# Intracellular metabolite changes in old Coscinodiscus radiatus cells exposed to Marinobacter culture filtrate

Old cells of the diatom Coscinodiscus radiatus, taken from cultures over 30 days old, were incubated for three days in a 0.2 µm filtrate of Marinobacter sp. CS1 culture or in fresh amino-acid-supplemented control medium. CS1 filtrate inhibits diatom growth and triggers extracellular vesicle release, and old cells are especially responsive. Intracellular metabolites were profiled by LC-MS.

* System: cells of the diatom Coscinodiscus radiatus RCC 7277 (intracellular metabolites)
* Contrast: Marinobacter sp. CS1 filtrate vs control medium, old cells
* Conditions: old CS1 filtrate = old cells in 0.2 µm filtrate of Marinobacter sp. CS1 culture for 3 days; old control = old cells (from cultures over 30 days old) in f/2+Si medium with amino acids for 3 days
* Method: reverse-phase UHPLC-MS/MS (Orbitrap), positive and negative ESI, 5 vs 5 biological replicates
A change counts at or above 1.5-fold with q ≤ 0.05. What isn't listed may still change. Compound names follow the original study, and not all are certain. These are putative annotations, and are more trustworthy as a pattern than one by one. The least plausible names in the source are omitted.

Of 23 compounds tested, 1 was higher and 10 lower in “old CS1 filtrate” than in “old control”.

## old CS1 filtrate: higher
* Adenosine | 4.3x, 5/5 agree

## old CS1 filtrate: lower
* Ornithine | 94x, 5/5 agree
* CAR 4:0 | 8.7x, 5/5 agree
* Glutathione | 7x, 5/5 agree
* Arginine | 4.4x, 5/5 agree
* N6-Methyladenosine | 3.2x, 5/5 agree
* 2,3-Dihydroxypropane-1-sulfonic acid | 3x, 5/5 agree
* Methionine | 2.3x, 5/5 agree
* CAR 2:0 | 1.8x, 5/5 agree
* Glutamic acid | 1.7x, 5/5 agree
* Phenylalanine | 1.6x, 5/5 agree

Ornithine drops almost a hundredfold, and arginine, glutathione, butyrylcarnitine and methionine are also markedly lower. Adenosine increases. Metabolites exported in vesicles leave the cell pellet, which may contribute to lower intracellular levels.